# Erythronic acid

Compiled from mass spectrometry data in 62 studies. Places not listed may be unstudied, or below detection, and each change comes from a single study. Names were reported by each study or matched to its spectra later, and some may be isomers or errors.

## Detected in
blood plasma (Homo sapiens); 8 studies
feces (Homo sapiens); 4 studies
blood serum (Mus musculus); 4 studies
urine (Homo sapiens); 3 studies
feces (Mus musculus); 3 studies
liver (Mus musculus); 3 studies
blood serum (Homo sapiens); 2 studies
shoot (Lotus japonicus); 2 studies
blood plasma (Mus musculus); 2 studies
leaf (Agave americana); 1 study
cultured cells (Alexandrium sp.); 1 study
cultured cells (Amphidinium sp.); 1 study
shoot (Arabidopsis thaliana); 1 study
seed (Arabidopsis thaliana); 1 study
root (Arabidopsis thaliana); 1 study
leaf (Arabidopsis thaliana); 1 study
cultured cells (Chaetoceros sp.); 1 study
leaf (Cucumis sativus); 1 study
cultured cells (Ditylum sp.); 1 study
head (Drosophila melanogaster); 1 study
whole body (Drosophila melanogaster); 1 study
cultured cells (Dunaliella sp.); 1 study
cultured cells (Emiliania huxleyi); 1 study
saliva (Homo sapiens); 1 study
biliary organoids (Homo sapiens); 1 study
bronchial epithelial lining fluid (Homo sapiens); 1 study
nasal lavage fluid (Homo sapiens); 1 study
sputum (Homo sapiens); 1 study
Ramos cells (Homo sapiens); 1 study
neuroepithelial stem cells (Homo sapiens); 1 study
leaf (Hordeum vulgare); 1 study
whole plant (Lemna aequinoctialis); 1 study
shoot (Lotus burttii); 1 study
shoot (Lotus corniculatus); 1 study
shoot (Lotus creticus); 1 study
shoot (Lotus filicaulis); 1 study
shoot (Lotus tenuis); 1 study
shoot (Lotus uliginosus); 1 study
seed (Medicago truncatula); 1 study
blood serum (Moschus berezovskii); 1 study
hepatocellular carcinoma (Mus musculus); 1 study
lens fiber cells (Mus musculus); 1 study
epididymal white adipose tissue (Mus musculus); 1 study
skeletal muscle (Mus musculus); 1 study
visceral white adipose tissue (Mus musculus); 1 study
embryonic stem cells (Mus musculus); 1 study
leaf (Nicotiana tabacum); 1 study
root (Panicum virgatum with Laccaria bicolor); 1 study
cultured cells (Phaeodactylum tricornutum); 1 study
leaf (Pisum sativum); 1 study
cultured cells (Prymnesium sp.); 1 study
cecal content (Rattus norvegicus); 1 study
blood serum (Rattus norvegicus); 1 study
feces (Rattus norvegicus); 1 study
kidney (Rattus norvegicus); 1 study
blood serum (Sus scrofa); 1 study
heart (Sus scrofa); 1 study
cultured cells (Synechococcus sp.); 1 study
cultured cells (Thalassiosira sp.); 1 study
semen (Tursiops truncatus); 1 study
seminal plasma (Tursiops truncatus); 1 study
leaf (Withania somnifera); 1 study
rhizosphere soil (microbial community with Glycine max); 1 study

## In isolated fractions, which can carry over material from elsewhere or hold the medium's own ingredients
leaf surface, surface exudates (Lactuca sativa with Escherichia coli); 1 study

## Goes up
inflammatory bowel disease vs healthy controls, in human feces: 8.3x (n=43)
stepwise acclimation to 50 mM NaCl vs no added salt, in rosette leaves of soil-grown Arabidopsis thaliana Col-0 plants: 1.5x (n=6)

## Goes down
NaCl up to 150 mM vs no added salt, in shoots of Lotus burttii B303 plants: 1.8x (n=6)
NaCl up to 150 mM vs no added salt, in shoots of Lotus corniculatus var. San Gabriel plants: 2x (n=6)
NaCl up to 150 mM vs no added salt, in shoots of Lotus filicaulis plants: 3.3x (n=6)
NaCl up to 150 mM vs no added salt, in shoots of Lotus japonicus Gifu B129 plants: 1.5x (n=6)
gradual NaCl stress up to 150 mM vs control, in shoots of Lotus burttii B303 plants: 1.9x (n=6)
gradual NaCl stress up to 150 mM vs control, in shoots of Lotus corniculatus var. San Gabriel plants: 2.3x (n=6)
gradual NaCl stress up to 150 mM vs control, in shoots of Lotus filicaulis plants: 3.8x (n=6)
gradual NaCl stress up to 150 mM vs control, in shoots of Lotus japonicus Gifu B-129 plants: 1.9x (n=6)
gradual NaCl stress up to 150 mM vs control, in shoots of Lotus uliginosus var. LE G27 plants: 2.2x (n=6)
75 mM NaCl from germination vs no salt, in shoots of 28-day-old soil-grown Lotus japonicus Gifu plants: 1.5x (n=6)
50 mM NaCl from germination vs no salt, in shoots of 28-day-old soil-grown Lotus japonicus Gifu plants: 1.6x (n=7)
75 mM NaCl from germination vs no salt, in shoots of 28-day-old soil-grown Lotus japonicus Gifu plants: 1.7x (n=5)
50 mM NaCl from germination vs no salt, in shoots of soil-grown Lotus japonicus Gifu plants at 28 days: 1.6x (n=6)
75 mM NaCl from germination vs no salt, in shoots of soil-grown Lotus japonicus Gifu plants at 28 days: 1.8x (n=4)
1 µM coronatine from day 28 vs untreated, harvested on day 32, in whole plants of Lemna paucicostata (Lemna aequinoctialis) grown in liquid half-strength MS medium: 1.9x (n=4)